## Hydrophilic metabolites in mature milk of Small-tail Han sheep (Ovis aries)

Mature milk, collected at least two weeks after lambing, was taken from Small-tail Han ewes on a farm in Inner Mongolia as part of a survey comparing human milk with the milk of twelve kinds of livestock. Polar small molecules were extracted with cold methanol, acetonitrile and water, which removes protein and some lipids, and were then profiled by hydrophilic-interaction liquid chromatography and mass spectrometry in positive ion mode.

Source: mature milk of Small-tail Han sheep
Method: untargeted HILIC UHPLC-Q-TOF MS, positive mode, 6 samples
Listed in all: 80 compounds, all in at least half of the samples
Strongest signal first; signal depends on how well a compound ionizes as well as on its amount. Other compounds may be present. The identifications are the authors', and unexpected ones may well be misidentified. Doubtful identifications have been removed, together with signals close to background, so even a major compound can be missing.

1. Carnitine
2. CAR 2:0
3. Betaine
4. Glycerophosphocholine
5. Isobutyrylcarnitine
6. Creatine
7. CAR 3:0
8. Creatinine
9. CAR 5:0
10. Lactose
11. N-Methylhistidine
12. CAR 4:0
13. Adenosine
14. Pantothenic acid
15. AMP
16. Nicotinamide
17. PC 16:0_18:2
18. Glutamic acid
19. SM 34:1;O2
20. Citrulline
21. Arginine
22. UDP-N-acetylglucosamine
23. Hippuric acid
24. Histidine
25. GMP
26. PC 18:1_18:1
27. Glutamine
28. Riboflavin
29. 3-Hydroxybutyrylcarnitine
30. Thiamine
31. GDP
32. N6,N6,N6-Trimethyllysine
33. 3-Hydroxyisovalerylcarnitine
34. 1-Methyladenosine
35. PC 14:0_16:0
36. LPC 16:0
37. CAR 6:0
38. PC 18:0_18:1
39. NAD+
40. LPC 18:1
41. Phenylalanine
42. 5'-Methylthioadenosine
43. LPC 18:0
44. Urocanic acid
45. PE 16:0_18:2
46. Glycerophosphoethanolamine
47. GDP-mannose
48. ADMA
49. SM 18:1;O2/18:0
50. Tyrosine
51. Asparagine
52. Pro-Leu
53. Glycerol 3-phosphate
54. LPC 14:0
55. Nicotinic acid
56. CDP-choline
57. LPC 15:0
58. SM 18:1;O2/18:1
59. UDP-galactose
60. DG 18:1_18:2
61. DG 18:0_18:2
62. CAR 8:0
63. DG 16:0_18:1
64. myo-Inositol
65. Pyridoxal
66. LPC 17:0
67. Tryptophan
68. UMP
69. Methionine
70. Pro-Pro
71. Pro-Hyp
72. SM 18:1;O2/24:1
73. Guanine
74. SM 18:1;O2/24:0
75. Cer 18:1;O2/16:0
76. PS 18:0_18:1
77. CAR 14:0
78. Thiamine monophosphate
79. CAR 12:0
80. SM 18:1;O2/22:0

Free carnitine and acetylcarnitine lead the list, followed by betaine, glycerophosphocholine, further short-chain acylcarnitines, and creatine and creatinine. Ranks reflect signal intensity in positive ion mode, which depends strongly on how well each compound ionizes. Lactose therefore sits lower than its role as the main milk sugar would suggest.